Title: Fasting serum metabolites in newly diagnosed type 2 diabetes versus normoglycaemic adults (positive-ion LC-MS)

Fasting serum from adults with newly diagnosed, untreated type 2 diabetes was compared with serum from adults with normal fasting glucose (below 5.6 mmol/L). Metabolites were measured by targeted LC-MS/MS in positive ion mode. The design is cross-sectional, so the differences are associations and do not show cause.

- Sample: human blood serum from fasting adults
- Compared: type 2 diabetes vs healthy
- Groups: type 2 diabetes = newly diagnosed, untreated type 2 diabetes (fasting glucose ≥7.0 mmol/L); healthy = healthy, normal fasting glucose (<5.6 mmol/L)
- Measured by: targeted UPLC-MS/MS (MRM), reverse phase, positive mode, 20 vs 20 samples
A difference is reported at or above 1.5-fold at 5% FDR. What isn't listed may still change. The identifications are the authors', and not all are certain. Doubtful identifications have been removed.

Of 88 compounds tested, 4 were higher and 1 lower in “type 2 diabetes” than in “healthy”.

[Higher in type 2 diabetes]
LPE 16:1: 2×, 18/20 agree, q=0.001; Glycerophosphocholine: 1.6×, 18/20 agree, q=0.0003; LPC 14:0: 1.6×, 18/20 agree, q=0.008; LPC 20:5: 1.5×, 18/20 agree, q=0.003.

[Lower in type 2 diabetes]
Stachydrine: 3.1×, 15/20 agree, q=0.02.

LPE 16:1 is higher in diabetes, along with glycerophosphocholine and the lysophosphatidylcholines LPC 14:0 and LPC 20:5. Stachydrine is lower. It is a betaine obtained mainly from foods such as citrus, so its lower level may reflect dietary differences between the groups rather than metabolism.